## 3-Hydroxyanthranilic acid

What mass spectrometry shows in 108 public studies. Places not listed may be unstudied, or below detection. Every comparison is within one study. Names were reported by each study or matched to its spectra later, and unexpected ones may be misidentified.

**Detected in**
  feces (Mus musculus): 17 studies
  feces (Homo sapiens): 10 studies
  urine (Homo sapiens): 8 studies
  blood serum (Mus musculus): 7 studies
  blood serum (Homo sapiens): 5 studies
  cecal contents (Mus musculus): 5 studies
  blood plasma (Homo sapiens): 4 studies
  cecal contents (Gallus gallus): 3 studies
  blood plasma (Mus musculus): 3 studies
  colon contents (Mus musculus): 3 studies
  feces (Rattus norvegicus): 3 studies
  blood serum (Rattus norvegicus): 3 studies
  liver (Mus musculus): 2 studies
  salivary gland (Aedes aegypti): 1 study
  jejunal mucosa (Anas platyrhynchos): 1 study
  hindgut (Apis mellifera): 1 study
  abdomen (Apis mellifera): 1 study
  whole organism (Bombyx mori): 1 study
  whole larva (Bombyx mori): 1 study
  blood serum (Bos grunniens): 1 study
  rectal contents (Bos taurus): 1 study
  blood serum (Bos taurus): 1 study
  feces (Cervus elaphus): 1 study
  ileal contents (Gallus gallus): 1 study
  blood plasma (Gallus gallus): 1 study
  blood plasma (Gallus gallus with Mycoplasma synoviae): 1 study
  feces (Gallus gallus): 1 study
  saliva (Homo sapiens): 1 study
  THLE-2 cells (Homo sapiens): 1 study
  cultured cells (Komagataella phaffii): 1 study
  feces (Manis javanica with Manis pentadactyla): 1 study
  brain (Mus musculus): 1 study
  feces (Mus musculus with Chlamydia muridarum): 1 study
  hepatocellular carcinoma (Mus musculus): 1 study
  intestinal contents (Mus musculus): 1 study
  colonic contents (Mus musculus): 1 study
  blood serum (Ovis aries): 1 study
  longissimus dorsi muscle (Ovis aries): 1 study
  cecal contents (Rattus norvegicus): 1 study
  kidney (Rattus norvegicus): 1 study
  liver (Rattus norvegicus): 1 study
  feces (Rhinolophus ferrumequinum): 1 study
  cultured cells (Saccharomyces cerevisiae): 1 study
  intestine (Seriola dumerili): 1 study
  placenta (Sus scrofa): 1 study
  sausage (Sus scrofa): 1 study
  feces (Taeniopygia guttata): 1 study
  fruiting body (Tremella fuciformis): 1 study
  compost (microbial community with Agaricus bisporus): 1 study

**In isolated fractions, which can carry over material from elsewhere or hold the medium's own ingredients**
  cultured cells, culture medium (Aspergillus fumigatus): 1 study
  urine, extracellular vesicles (Homo sapiens): 1 study

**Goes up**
  high-fat diet vs normal diet, both with LPS [blood serum of LPS-treated mice]: 5× (n=6)
  diabetic kidney disease vs controls [fasting blood serum from adults]: 2.7× (n=8)
  anemia of chronic renal failure vs healthy controls [feces of adults]: 2.4× (n=20)

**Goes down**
  storage at 20 °C for 12 days vs day 0 [preservative-free low-temperature pork sausage in natural porcine casing]: 1.6× (n=6)